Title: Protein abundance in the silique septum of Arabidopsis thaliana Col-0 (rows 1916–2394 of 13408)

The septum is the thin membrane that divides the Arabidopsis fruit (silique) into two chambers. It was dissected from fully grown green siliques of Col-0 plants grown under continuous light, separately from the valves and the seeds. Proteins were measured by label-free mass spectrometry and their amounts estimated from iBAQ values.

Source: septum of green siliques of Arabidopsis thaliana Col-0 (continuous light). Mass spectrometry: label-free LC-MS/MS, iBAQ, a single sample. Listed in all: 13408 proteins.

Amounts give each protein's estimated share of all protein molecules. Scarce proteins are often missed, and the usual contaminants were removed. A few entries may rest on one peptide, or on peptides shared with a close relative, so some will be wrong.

Rank,Gene name,Protein,Share (ppm)
1916,ADNT1,Mitochondrial adenine nucleotide transporter ADNT1,82
1917,MCCB,"Methylcrotonoyl-CoA carboxylase beta chain, mitochondrial",82
1918,RPL13,Large ribosomal subunit protein uL13c,82
1919,PPA5,Soluble inorganic pyrophosphatase 5,82
1920,PGL3,"6-phosphogluconolactonase 3, chloroplastic",82
1921,LSM2,Sm-like protein LSM2,82
1922,At3g13845,(thale cress) hypothetical protein,82
1923,At5g49900,Non-lysosomal glucosylceramidase,82
1924,HSP70-17,Heat shock 70 kDa protein 17,82
1925,At4g29480,(thale cress) hypothetical protein,82
1926,At3g07320,"glucan endo-1,3-beta-D-glucosidase",81
1927,AGO9,Protein argonaute 9,81
1928,RSZ22,Serine/arginine-rich splicing factor RSZ22,81
1929,At3g07090,AT3G07090 protein,81
1930,At4g02290,Endoglucanase 17,81
1931,MT-CYB,Cytochrome b,81
1932,VPS26B,Vacuolar protein sorting-associated protein 26B,81
1933,At3g20680,(thale cress) hypothetical protein,81
1934,RPL3A,Large ribosomal subunit protein uL3c,81
1935,TOL1,TOM1-like protein 1,81
1936,TSB1,"Tryptophan synthase beta chain 1, chloroplastic",81
1937,GSDA,Guanosine deaminase,81
1938,At2g27140,At2g27140,81
1939,RANGAP1,RAN GTPase-activating protein 1,80
1940,rps14,Small ribosomal subunit protein uS14c,80
1941,At4g13780,"Methionine--tRNA ligase, cytoplasmic",80
1942,STR18,Thiosulfate sulfurtransferase 18,80
1943,ABC1K1,"Protein ACTIVITY OF BC1 COMPLEX KINASE 1, chloroplastic",80
1944,GSTF4,Glutathione S-transferase F4,80
1945,TDX,TPR repeat-containing thioredoxin TDX,80
1946,UBP14,Ubiquitin carboxyl-terminal hydrolase 14,80
1947,At2g33210,"Chaperonin CPN60-like 1, mitochondrial",80
1948,At4g12340,AT4g12340/T4C9_180,80
1949,GRXS16,"Bifunctional monothiol glutaredoxin-S16, chloroplastic",80
1950,CLPR3,"ATP-dependent Clp protease proteolytic subunit-related protein 3, chloroplastic",80
1951,At2g27680,At2g27680/F15K20.22,80
1952,At1g56100,Plant invertase/pectin methylesterase inhibitor superfamily protein,80
1953,SEC13A,Protein transport protein SEC13 homolog A,80
1954,HCAR,"7-hydroxymethyl chlorophyll a reductase, chloroplastic",80
1955,AT5G62360,,80
1956,BAM3,"Beta-amylase 3, chloroplastic",80
1957,At2g15320,Leucine-rich repeat (LRR) family protein,80
1958,MLP28,MLP-like protein 28,80
1959,AT3G59870,,80
1960,PYRE-F,Uridine 5'-monophosphate synthase,80
1961,PRA1B1,PRA1 family protein B1,80
1962,AHA11,"ATPase 11, plasma membrane-type",80
1963,BGAL9,Beta-galactosidase 9,80
1964,AT3G52230,,79
1965,CFIS2,Pre-mRNA cleavage factor Im 25 kDa subunit 2,79
1966,APL3,"Glucose-1-phosphate adenylyltransferase large subunit 3, chloroplastic",79
1967,AAE17,"Probable acyl-activating enzyme 17, peroxisomal",79
1968,SYP71,Syntaxin-71,79
1969,At3g04600,"Tryptophan--tRNA ligase, cytoplasmic",79
1970,NHL10,NDR1/HIN1-like protein 10,79
1971,MSR1,Protein MANNAN SYNTHESIS-RELATED 1,79
1972,At3g22850,(thale cress) hypothetical protein,79
1973,SLY1,SEC1 family transport protein SLY1,79
1974,FIP1,GEM-like protein 1,79
1975,ABCI6,"ABC transporter I family member 6, chloroplastic",79
1976,HSP70-9,"Heat shock 70 kDa protein 9, mitochondrial",79
1977,At2g03420,Uncharacterized protein At2g03420,78
1978,PAB8,Polyadenylate-binding protein 8,78
1979,HISN8,"Histidinol dehydrogenase, chloroplastic",78
1980,RPS19C,Small ribosomal subunit protein eS19x,78
1981,PFK3,ATP-dependent 6-phosphofructokinase 3,78
1982,GPT1,"Glucose-6-phosphate/phosphate translocator 1, chloroplastic",78
1983,At1g17620,(thale cress) hypothetical protein,78
1984,RPL11,Large ribosomal subunit protein uL11c,78
1985,BCCP1,"Biotin carboxyl carrier protein of acetyl-CoA carboxylase 1, chloroplastic",78
1986,At2g34040,Apoptosis inhibitory protein 5 (API5),78
1987,EXPA10,Expansin-A10,78
1988,PAB,"Protein IN CHLOROPLAST ATPASE BIOGENESIS, chloroplastic",78
1989,GLDH,"L-galactono-1,4-lactone dehydrogenase, mitochondrial",78
1990,At2g45640,Histone deacetylase complex subunit SAP18,78
1991,LSM3B,Sm-like protein LSM3B,78
1992,emb2734,,78
1993,ABA2,Xanthoxin dehydrogenase,78
1994,TUBA1,Tubulin alpha-1 chain,78
1995,At1g26550,Peptidyl-prolyl cis-trans isomerase,78
1996,At3g43540,Initiation factor 4F subunit (DUF1350),78
1997,PAL2,Phenylalanine ammonia-lyase 2,78
1998,HMGS,Hydroxymethylglutaryl-CoA synthase,78
1999,LTP2,Non-specific lipid-transfer protein 2,77
2000,ABCC14,ABC transporter C family member 14,77
2001,VTE4,"Tocopherol O-methyltransferase, chloroplastic",77
2002,RPS1,Small ribosomal subunit protein bS1c,77
2003,At5g61510,Probable quinone oxidoreductase,77
2004,RAD23C,Ubiquitin receptor RAD23c,77
2005,AT5G41970,,77
2006,At1g01800,NAD(P)-binding Rossmann-fold superfamily protein,77
2007,rps15,Small ribosomal subunit protein uS15c,77
2008,At3g56060,Glucose-methanol-choline oxidoreductase N-terminal domain-containing protein,77
2009,At3g03070,"NADH dehydrogenase [ubiquinone] iron-sulfur protein 6, mitochondrial",77
2010,PGM,Phosphoglycerate mutase-like protein,77
2011,ASE2,"Amidophosphoribosyltransferase 2, chloroplastic",77
2012,At4g35785,RNA-binding (RRM/RBD/RNP motifs) family protein,77
2013,PPD1,"PsbP domain-containing protein 1, chloroplastic",76
2014,PGL5,Probable 6-phosphogluconolactonase 5,76
2015,DEGP5,"Protease Do-like 5, chloroplastic",76
2016,At3g05950,Germin-like protein subfamily 1 member 7,76
2017,UBP13,Ubiquitin C-terminal hydrolase 13,76
2018,GLYR2,"Glyoxylate/succinic semialdehyde reductase 2, chloroplastic",76
2019,At3g13860,"Chaperonin CPN60-like 2, mitochondrial",76
2020,At5g42570,Endoplasmic reticulum transmembrane protein,76
2021,XERO2,Dehydrin Xero 2,76
2022,At2g44640,Expressed protein,76
2023,EXLA2,Expansin-like A2,76
2024,GSTU7,Glutathione S-transferase U7,76
2025,At3g58140,"Phenylalanine--tRNA ligase, chloroplastic/mitochondrial",76
2026,At1g21500,(thale cress) hypothetical protein,76
2027,AHL,"3',5'-bisphosphate nucleotidase AHL",76
2028,BXL5,Probable beta-D-xylosidase 5,76
2029,RPL18,Large ribosomal subunit protein uL18c,76
2030,ABCB28,ABC transporter B family member 28,75
2031,At5g52970,"Thylakoid lumenal 15.0 kDa protein 2, chloroplastic",75
2032,DHS1,"Phospho-2-dehydro-3-deoxyheptonate aldolase 1, chloroplastic",75
2033,MAP2B,Methionine aminopeptidase 2B,75
2034,DRT102,DNA damage-repair/toleration protein DRT102,75
2035,KPNB1,Importin subunit beta-1,75
2036,ISPG,"4-hydroxy-3-methylbut-2-en-1-yl diphosphate synthase (ferredoxin), chloroplastic",75
2037,CARB,"Carbamoyl phosphate synthase arginine-specific large chain, chloroplastic",75
2038,At5g66720,Probable protein phosphatase 2C 80,75
2039,At2g25970,K Homology domain-containing protein,75
2040,AT5G54870,,75
2041,At5g15910,NAD(P)-binding Rossmann-fold superfamily protein,75
2042,At3g51890,Clathrin light chain 3,75
2043,LTPG13,Non-specific lipid transfer protein GPI-anchored 13,75
2044,At5g38830,"Cysteine--tRNA ligase 2, cytoplasmic",75
2045,At3g53970,Probable proteasome inhibitor,74
2046,DAPF,"Diaminopimelate epimerase, chloroplastic",74
2047,At2g41380,(thale cress) hypothetical protein,74
2048,TOC34,"Translocase of chloroplast 34, chloroplastic",74
2049,At1g04970,Putative BPI/LBP family protein At1g04970,74
2050,ASP4,"Aspartate aminotransferase, cytoplasmic isozyme 2",74
2051,HMT-2,Homocysteine S-methyltransferase 2,74
2052,CYP79F2,Hexahomomethionine N-hydroxylase,74
2053,At3g20790,NAD(P)-binding Rossmann-fold superfamily protein,74
2054,GAPCP1,"Glyceraldehyde-3-phosphate dehydrogenase GAPCP1, chloroplastic",74
2055,USP,UDP-sugar pyrophosphorylase,74
2056,GER2,Putative GDP-L-fucose synthase 2,74
2057,RBG5,"Glycine-rich RNA-binding protein 5, mitochondrial",74
2058,ERDJ3B,DnaJ protein ERDJ3B,74
2059,U2AF65A,Splicing factor U2af large subunit A,74
2060,AT5G23760,,74
2061,DRP1C,Phragmoplastin DRP1C,73
2062,EMB1027,"Arginine--tRNA ligase, chloroplastic/mitochondrial",73
2063,CYP19-3,Peptidyl-prolyl cis-trans isomerase CYP19-3,73
2064,AIP1-2,Actin-interacting protein 1-2,73
2065,CHY1,3-hydroxyisobutyryl-CoA hydrolase 1,73
2066,At3g12050,Uncharacterized protein At3g12050,73
2067,YCF37,,73
2068,RPS6,Small ribosomal subunit protein bS6c,73
2069,At5g64460,Phosphoglycerate mutase-like protein 1,73
2070,At4g29700,Uncharacterized protein,73
2071,BCA4,Beta carbonic anhydrase 4,73
2072,LPA3,Protein LPA3,73
2073,At4g17470,Alpha/beta-Hydrolases superfamily protein,73
2074,SCPL50,Serine carboxypeptidase-like 50,73
2075,ZEP,"Zeaxanthin epoxidase, chloroplastic",73
2076,LACS9,"Long chain acyl-CoA synthetase 9, chloroplastic",73
2077,MSI1,Histone-binding protein MSI1,73
2078,SR34A,Serine/arginine-rich splicing factor SR34A,73
2079,PHT2-1,"Inorganic phosphate transporter 2-1, chloroplastic",72
2080,VIK,Serine/threonine-protein kinase VIK,72
2081,PER30,Peroxidase 30,72
2082,PPC3-1.2,Probable protein phosphatase 2C 20,72
2083,COX6A,"Cytochrome c oxidase subunit 6a, mitochondrial",72
2084,At2g39960,Signal peptidase complex subunit 2,72
2085,UGT89A2,UDP-glycosyltransferase 89A2,72
2086,GGAT2,Glutamate--glyoxylate aminotransferase 2,72
2087,PAO2,Polyamine oxidase 2,72
2088,RTNLB4,Reticulon-like protein B4,72
2089,GGT3,Glutathione hydrolase 3,72
2090,CYP21-4,Peptidyl-prolyl cis-trans isomerase CYP21-4,72
2091,CENH3,Histone H3-like centromeric protein CENH3,72
2092,NAA15,N-terminal acetyltransferase A complex auxiliary subunit NAA15,72
2093,CYS1,Cysteine proteinase inhibitor 1,71
2094,RPL26B,Large ribosomal subunit protein uL24y,71
2095,At4g39970,Haloacid dehalogenase-like hydrolase domain-containing protein At4g39970,71
2096,MCTP6,Multiple C2 domain and transmembrane region protein 6,71
2097,BRR2A,DExH-box ATP-dependent RNA helicase DExH12,71
2098,RPS9C,Small ribosomal subunit protein uS4y,71
2099,TTL,Uric acid degradation bifunctional protein TTL,71
2100,PUX4,Plant UBX domain-containing protein 4,71
2101,At4g39280,"Phenylalanine--tRNA ligase alpha subunit, cytoplasmic",71
2102,SCPL26,Serine carboxypeptidase-like 26,71
2103,MFP1,MAR-binding filament-like protein 1,71
2104,NOL,"Chlorophyll(ide) b reductase NOL, chloroplastic",71
2105,RPP1B,Large ribosomal subunit protein P1z,71
2106,At2g35810,Ureidoglycolate hydrolase,71
2107,SUMO2,Small ubiquitin-related modifier 2,71
2108,PUR5,"Phosphoribosylformylglycinamidine cyclo-ligase, chloroplastic",70
2109,SHM2,"Serine hydroxymethyltransferase 2, mitochondrial",70
2110,TPK1,Thiamine pyrophosphokinase 1,70
2111,At4g28706,PfkB-like carbohydrate kinase family protein,70
2112,At5g42765,Uncharacterized protein,70
2113,GPP1,"(DL)-glycerol-3-phosphatase 1, mitochondrial",70
2114,At5g02890,HXXXD-type acyl-transferase family protein,70
2115,CID10,Polyadenylate-binding protein-interacting protein 10,70
2116,At1g65820,"Glutathione S-transferase 3, mitochondrial",70
2117,CHLM,"Magnesium protoporphyrin IX methyltransferase, chloroplastic",70
2118,RFNR2,"Ferredoxin--NADP reductase, root isozyme 2, chloroplastic",70
2119,BGAL15,Beta-galactosidase 15,70
2120,At1g09390,GDSL esterase/lipase At1g09390,70
2121,HMGCL,"Hydroxymethylglutaryl-CoA lyase, mitochondrial",70
2122,At5g44320,Eukaryotic translation initiation factor 3 subunit D,70
2123,LAC17,Laccase-17,70
2124,AAPT2,Choline/ethanolaminephosphotransferase 2,70
2125,At4g32105,(thale cress) hypothetical protein,70
2126,At1g06760,Histone H1.1,70
2127,At5g13200,GEM-like protein 5,70
2128,At2g43945,Cysteine sulfinate desulfinase/cysteine desulfurase and related enzymes,70
2129,DIR1,Putative lipid-transfer protein DIR1,70
2130,At5g13030,Selenoprotein O,70
2131,CLO,110 kDa U5 small nuclear ribonucleoprotein component CLO,70
2132,CSN5A,COP9 signalosome complex subunit 5a,69
2133,RNS3,Ribonuclease 3,69
2134,BGLU42,Beta-glucosidase 42,69
2135,SAT3,"Serine acetyltransferase 3, mitochondrial",69
2136,At3g02760,"Histidine--tRNA ligase, cytoplasmic",69
2137,RLP29,Receptor like protein 29,69
2138,SYT5,Synaptotagmin-5,69
2139,At1g70820,"phosphoglucomutase (alpha-D-glucose-1,6-bisphosphate-dependent)",69
2140,FIB1,rRNA 2'-O-methyltransferase fibrillarin 1,69
2141,HCF164,"Thioredoxin-like protein HCF164, chloroplastic",69
2142,At4g08520,Coatomer subunit zeta-3,69
2143,RPL5B,Large ribosomal subunit protein uL18y,69
2144,NPF8.3,Protein NRT1/ PTR FAMILY 8.3,69
2145,IPP1,"Isopentenyl-diphosphate Delta-isomerase I, chloroplastic",69
2146,TIM22-2,Chloroplastic import inner membrane translocase subunit TIM22-2,69
2147,MUR1,"GDP-mannose 4,6 dehydratase 2",68
2148,GNAT8,GCN5-related N-acetyltransferase 8,68
2149,CGR2,Probable pectin methylesterase CGR2,68
2150,At5g04885,Uncharacterized protein At5g04885,68
2151,PEX11D,Peroxisomal membrane protein 11D,68
2152,At1g44820,At1g44820,68
2153,ARP4,Actin-related protein 4,68
2154,SYP132,Syntaxin-132,68
2155,At2g45060,Alanine-tRNA ligase,68
2156,VLN4,Villin-4,68
2157,At4g02360,T14P8.17,68
2158,At3g62730,Desiccation-like protein,68
2159,CIP1,COP1-interactive protein 1,68
2160,MIC10,MICOS complex subunit MIC10,68
2161,TRX2,Thioredoxin H2,68
2162,ISPD,"2-C-methyl-D-erythritol 4-phosphate cytidylyltransferase, chloroplastic",68
2163,RBP45A,Polyadenylate-binding protein RBP45A,68
2164,SUS6,Sucrose synthase 6,67
2165,At3g05280,Protein YIP,67
2166,PMEI12,Pectinesterase inhibitor 12,67
2167,UGD3,UDP-glucose 6-dehydrogenase 3,67
2168,At3g47590,Alpha/beta-Hydrolases superfamily protein,67
2169,RPL7AA,Large ribosomal subunit protein eL8z,67
2170,PPD3,"PsbP domain-containing protein 3, chloroplastic",67
2171,At5g23250,"Succinate--CoA ligase [ADP-forming] subunit alpha-2, mitochondrial",67
2172,ETFB,"Electron transfer flavoprotein subunit beta, mitochondrial",67
2173,rpl23-A,Large ribosomal subunit protein uL23cz/uL23cy,67
2174,VAMP711,Vesicle-associated membrane protein 711,67
2175,At4g29490,Xaa-Pro dipeptidase,67
2176,At5g46070,Uncharacterized protein At5g46070,67
2177,GLX2-4,"Probable hydroxyacylglutathione hydrolase 2, chloroplastic",67
2178,PORC,"Protochlorophyllide reductase C, chloroplastic",67
2179,HIT4,Protein HEAT INTOLERANT 4,67
2180,EIF6-2,Eukaryotic translation initiation factor 6-2,67
2181,CDSP32,"Thioredoxin-like protein CDSP32, chloroplastic",66
2182,BSK1,Serine/threonine-protein kinase BSK1,66
2183,HPR3,Glyoxylate/hydroxypyruvate reductase HPR3,66
2184,LIP2,"Octanoyltransferase LIP2, mitochondrial",66
2185,AT3G05000,,66
2186,P4H1,Prolyl 4-hydroxylase 1,66
2187,At2g45180,At2g45180,66
2188,P4H4,Probable prolyl 4-hydroxylase 4,66
2189,At1g49140,NADH dehydrogenase [ubiquinone] 1 beta subcomplex subunit 10-A,66
2190,PPD5,"PsbP domain-containing protein 5, chloroplastic",66
2191,REM1.4,Remorin 1.4,66
2192,ABCG36,ABC transporter G family member 36,66
2193,At5g14120,(thale cress) hypothetical protein,66
2194,TMN7,Transmembrane 9 superfamily member 7,66
2195,BSK7,Serine/threonine-protein kinase BSK7,66
2196,At5g53140,Probable protein phosphatase 2C 76,66
2197,At1g24050,At1g24050/T23E23_11,66
2198,TGD5,"Protein TRIGALACTOSYLDIACYLGLYCEROL 5, chloroplastic",66
2199,At5g48900,Probable pectate lyase 20,66
2200,PPD4,"PsbP domain-containing protein 4, chloroplastic",66
2201,RCE1,NEDD8-conjugating enzyme Ubc12,66
2202,SGT1B,Protein SGT1 homolog B,65
2203,At4g10320,"Isoleucine--tRNA ligase, cytoplasmic",65
2204,At3g27200,At3g27200,65
2205,At1g62640,"Beta-ketoacyl-[acyl-carrier-protein] synthase III, chloroplastic",65
2206,At2g45990,Ribosomal RNA small subunit methyltransferase G,65
2207,At1g21900,Transmembrane emp24 domain-containing protein p24delta5,65
2208,At2g44260,DUF946 family protein (DUF946),65
2209,CHLI2,"Magnesium-chelatase subunit ChlI-2, chloroplastic",65
2210,At2g31725,(thale cress) hypothetical protein,65
2211,IPK2b,Inositol polyphosphate multikinase beta,65
2212,At4g01870,TolB protein-like protein,65
2213,HMGB5,High mobility group B protein 5,65
2214,At3g56130,Lipoyl-binding domain-containing protein,65
2215,MTX1,Mitochondrial outer membrane import complex protein METAXIN,65
2216,RS41,Serine/arginine-rich splicing factor RS41,65
2217,CYP84A1,Cytochrome P450 84A1,64
2218,HXK2,Hexokinase-2,64
2219,CLPD,"Chaperone protein ClpD, chloroplastic",64
2220,At1g54790,GDSL esterase/lipase At1g54790,64
2221,MPPalpha2,"Probable mitochondrial-processing peptidase subunit alpha-2, chloroplastic/mitochondrial",64
2222,RPL24,Large ribosomal subunit protein uL24c,64
2223,At1g04850,UBA domain-containing protein,64
2224,RABG3A,Ras-related protein RABG3a,64
2225,FAHD1,"Oxaloacetate tautomerase FAHD1, mitochondrial",64
2226,PVA13,Vesicle-associated protein 1-3,64
2227,At1g29040,50S ribosomal protein L34,64
2228,At3g59780,Rhodanese/Cell cycle control phosphatase superfamily protein,64
2229,PUMY,Pseudouridine-5'-phosphate glycosidase,64
2230,SCRL10,Defensin-like protein 242,64
2231,GPX5,Probable glutathione peroxidase 5,64
2232,UGT87A2,UDP-glycosyltransferase 87A2,64
2233,DEK4,DEK domain-containing chromatin-associated protein 4,64
2234,TOL9,TOM1-like protein 9,64
2235,BSL1,Serine/threonine-protein phosphatase BSL1,64
2236,RPL29,Large ribosomal subunit protein uL29c,64
2237,At5g05670,Signal recognition particle receptor subunit beta,64
2238,At1g79010,"NADH dehydrogenase [ubiquinone] iron-sulfur protein 8-A, mitochondrial",64
2239,At2g25830,Probable transcriptional regulatory protein At2g25830,64
2240,PDIL1-6,Protein disulfide isomerase-like 1-6,64
2241,CCD4,"Probable carotenoid cleavage dioxygenase 4, chloroplastic",63
2242,ALDH2C4,Aldehyde dehydrogenase family 2 member C4,63
2243,ISA3,"Isoamylase 3, chloroplastic",63
2244,PXN,Peroxisomal nicotinamide adenine dinucleotide carrier,63
2245,At3g04190,Germin-like protein subfamily 1 member 5,63
2246,RBG2,"Glycine-rich RNA-binding protein 2, mitochondrial",63
2247,DOF2.4,Dof zinc finger protein DOF2.4,63
2248,rps8,Small ribosomal subunit protein uS8c,63
2249,At4g35165,Egg cell-secreted-like protein (DUF1278),63
2250,BASS2,"Sodium/pyruvate cotransporter BASS2, chloroplastic",63
2251,PRP19A,Pre-mRNA-processing factor 19 homolog 1,63
2252,GSA1,"Glutamate-1-semialdehyde 2,1-aminomutase 1, chloroplastic",63
2253,FHY,Bifunctional riboflavin kinase/FMN phosphatase,63
2254,KTI4,Kunitz trypsin inhibitor 4,63
2255,At3g03980,"NADPH-dependent aldehyde reductase-like protein, chloroplastic",63
2256,AAE1,Butanoate--CoA ligase AAE1,63
2257,AMC9,Metacaspase-9,63
2258,At3g16190,Probable inactive nicotinamidase At3g16190,63
2259,At1g34420,Protein kinase domain-containing protein,63
2260,CRRSP55,Cysteine-rich repeat secretory protein 55,63
2261,At3g18860,Transducin family protein / WD-40 repeat family protein,63
2262,At3g26380,Alpha-galactosidase,63
2263,BIG5,Brefeldin A-inhibited guanine nucleotide-exchange protein 5,63
2264,UGT74D1,UDP-glycosyltransferase 74D1,63
2265,UGT71B7,UDP-glycosyltransferase 71B7,63
2266,RHM1,"Trifunctional UDP-glucose 4,6-dehydratase/UDP-4-keto-6-deoxy-D-glucose 3,5-epimerase/UDP-4-keto-L-rhamnose-reductase RHM1",63
2267,TIM10,Mitochondrial import inner membrane translocase subunit TIM10,63
2268,SBTI1.1,Subtilisin-like protease SBT1.1,63
2269,At2g38710,Uncharacterized protein At2g38710,63
2270,OHP2,"Light-harvesting complex-like protein OHP2, chloroplastic",63
2271,U2B'',U2 small nuclear ribonucleoprotein B'',63
2272,At1g08530,Chitinase-like protein,62
2273,AT5G46020,,62
2274,At1g21350,At1g21350,62
2275,At1g80480,CobW C-terminal domain-containing protein,62
2276,HIPP27,Heavy metal-associated isoprenylated plant protein 27,62
2277,PRN2,Pirin-like protein 2,62
2278,BIP1,Heat shock 70 kDa protein BIP1,62
2279,TIC32,"Short-chain dehydrogenase TIC 32, chloroplastic",62
2280,At3g13390,(thale cress) hypothetical protein,62
2281,At5g58490,NAD-dependent epimerase/dehydratase domain-containing protein,62
2282,At1g11930,Pyridoxal phosphate homeostasis protein,62
2283,RPL35AC,Large ribosomal subunit protein eL33y,62
2284,TWN2,"Valine--tRNA ligase, mitochondrial 1",62
2285,GULLO3,L-gulonolactone oxidase 3,62
2286,RPL10AB,Large ribosomal subunit protein uL1y,62
2287,HOP1,Hsp70-Hsp90 organizing protein 1,62
2288,RPP2B,Large ribosomal subunit protein P2y,62
2289,CYP26-2,"Peptidyl-prolyl cis-trans isomerase CYP26-2, chloroplastic",62
2290,At3g30841,Metalloenzyme domain-containing protein,62
2291,MSSP2,Monosaccharide-sensing protein 2,62
2292,PER50,Peroxidase 50,62
2293,VLN3,Villin-3,62
2294,PGL2,Probable 6-phosphogluconolactonase 2,62
2295,PAL4,Phenylalanine ammonia-lyase 4,62
2296,HISN1B,"ATP phosphoribosyltransferase 2, chloroplastic",62
2297,BOLA4,"Protein BOLA4, chloroplastic/mitochondrial",61
2298,RHIP1,RGS1-HXK1-interacting protein 1,61
2299,At3g02200,Eukaryotic translation initiation factor 3 subunit M,61
2300,LAC2,Laccase-2,61
2301,At1g54220,"Dihydrolipoyllysine-residue acetyltransferase component 3 of pyruvate dehydrogenase complex, mitochondrial",61
2302,GSTT1,Glutathione S-transferase T1,61
2303,TOC33,"Translocase of chloroplast 33, chloroplastic",61
2304,4CL2,4-coumarate--CoA ligase 2,61
2305,CAR7,Protein C2-DOMAIN ABA-RELATED 7,61
2306,SKD1,Protein SUPPRESSOR OF K(+) TRANSPORT GROWTH DEFECT 1,61
2307,YKT61,VAMP-like protein YKT61,61
2308,At5g34940,Heparanase-like protein 3,61
2309,FBA5,"Fructose-bisphosphate aldolase 5, cytosolic",61
2310,At4g22690,Putative cytochrome P450 protein,61
2311,CYSD2,Bifunctional L-3-cyanoalanine synthase/cysteine synthase D2,61
2312,CER3,Very-long-chain aldehyde decarbonylase CER3,61
2313,ERD7,"Protein EARLY-RESPONSIVE TO DEHYDRATION 7, chloroplastic",61
2314,At2g36835,(thale cress) hypothetical protein,61
2315,At5g47190,Large ribosomal subunit protein bL19cy,61
2316,MOT2,Molybdate transporter 2,61
2317,At5g18420,CCR4-NOT transcription complex subunit 11,61
2318,At5g67490,"Succinate dehydrogenase assembly factor 4, mitochondrial",60
2319,TIM8,Mitochondrial import inner membrane translocase subunit TIM8,60
2320,At2g24580,Probable sarcosine oxidase,60
2321,At2g39725,(thale cress) hypothetical protein,60
2322,At4g26870,"Aspartate--tRNA ligase 1, cytoplasmic",60
2323,JAL22,Jacalin-related lectin 22,60
2324,At1g55160,WAS/WASL-interacting family protein,60
2325,At4g19880,Uncharacterized protein At4g19880,60
2326,ENO3,Cytosolic enolase 3,60
2327,At1g29850,Uncharacterized protein,60
2328,At4g00670,At4g00670,60
2329,TEB,Protein TEEBE,60
2330,KLCR1,Protein KINESIN LIGHT CHAIN-RELATED 1,60
2331,MIOX1,Inositol oxygenase 1,60
2332,AT2G47960,,60
2333,At1g78140,"Uncharacterized methyltransferase At1g78140, chloroplastic",60
2334,At1g07080,At1g07080/F10K1_15,60
2335,AT4G14420,,59
2336,OEP7,Outer envelope membrane protein 7,59
2337,ALY1,THO complex subunit 4A,59
2338,AT5G37360,,59
2339,RNU1,U1 small nuclear ribonucleoprotein 70 kDa,59
2340,At5g22880,Histone H2B.10,59
2341,VIP3,WD repeat-containing protein VIP3,59
2342,At4g30310,FGGY carbohydrate kinase domain-containing protein,59
2343,RIN1,RuvB-like protein 1,59
2344,At2g21390,Coatomer subunit alpha-2,59
2345,At3g17770,At3g17770,59
2346,HMGB4,High mobility group B protein 4,59
2347,CAR10,Protein C2-DOMAIN ABA-RELATED 10,59
2348,CCB1,"Protein COFACTOR ASSEMBLY OF COMPLEX C SUBUNIT B CCB1, chloroplastic",59
2349,DIR19,Dirigent protein 19,59
2350,CYP22,Peptidyl-prolyl cis-trans isomerase CYP22,59
2351,LACS7,"Long chain acyl-CoA synthetase 7, peroxisomal",59
2352,MBD11,Methyl-CpG-binding domain-containing protein 11,59
2353,BGAL2,Beta-galactosidase 2,59
2354,SCPL11,Serine carboxypeptidase-like 11,59
2355,PYRD,"Dihydroorotate dehydrogenase (quinone), mitochondrial",59
2356,MPH1,Protein MAINTENANCE OF PSII UNDER HIGH LIGHT 1,59
2357,At1g28600,GDSL esterase/lipase At1g28600,59
2358,At5g19370,"Rhodanese-like/PpiC domain-containing protein 12, chloroplastic",59
2359,CRT3,Calreticulin-3,59
2360,At3g61200,Thioesterase domain-containing protein,59
2361,TRN1,Transportin-1,59
2362,At1g62080,UPF0540 protein At1g62080,59
2363,CSP3,Cold shock domain-containing protein 3,59
2364,STR11,"Rhodanese-like domain-containing protein 11, chloroplastic",59
2365,U2A',U2 small nuclear ribonucleoprotein A',59
2366,PP2AA1,Serine/threonine-protein phosphatase 2A 65 kDa regulatory subunit A alpha isoform,59
2367,At5g08160,non-specific serine/threonine protein kinase,58
2368,ASB2,"Anthranilate synthase beta subunit 2, chloroplastic",58
2369,DDB1A,DNA damage-binding protein 1a,58
2370,P5CSB,Delta-1-pyrroline-5-carboxylate synthase B,58
2371,TPS7,"Probable alpha,alpha-trehalose-phosphate synthase [UDP-forming] 7",58
2372,At1g31160,HINT 2,58
2373,At5g07520,Pollen coat oleosin-glycine rich protein,58
2374,UBP12,Ubiquitin C-terminal hydrolase 12,58
2375,TL20.3,"Thylakoid lumenal protein TL20.3, chloroplastic",58
2376,At5g67130,PI-PLC X domain-containing protein At5g67130,58
2377,F-ATMBP,Myrosinase-binding protein 2,58
2378,AT4G17100,,58
2379,At4g34920,Phosphatidylinositol-specific phospholipase C X domain-containing protein,58
2380,At4g02530,"Thylakoid lumenal 16.5 kDa protein, chloroplastic",58
2381,SMT2,24-methylenesterol C-methyltransferase 2,58
2382,PPOX1,"Protoporphyrinogen oxidase 1, chloroplastic",58
2383,CKA4,"Casein kinase II subunit alpha-4, chloroplastic",58
2384,UCRY,"Cytochrome b-c1 complex subunit 10, mitochondrial",58
2385,PMK,"Phosphomevalonate kinase, peroxisomal",58
2386,UGGT,UDP-glucose:glycoprotein glucosyltransferase,58
2387,At2g35450,Uncharacterized protein At2g35450,58
2388,BG2,"Glucan endo-1,3-beta-glucosidase, acidic isoform",58
2389,CHMP1B,ESCRT-related protein CHMP1B,58
2390,EGY2,"Probable zinc metalloprotease EGY2, chloroplastic",58
2391,PAP13,"Probable plastid-lipid-associated protein 13, chloroplastic",58
2392,CAND1,Cullin-associated NEDD8-dissociated protein 1,58
2393,At4g29590,S-adenosyl-L-methionine-dependent methyltransferases superfamily protein,58
2394,CYC1-2,"Cytochrome c1 2, heme protein, mitochondrial",58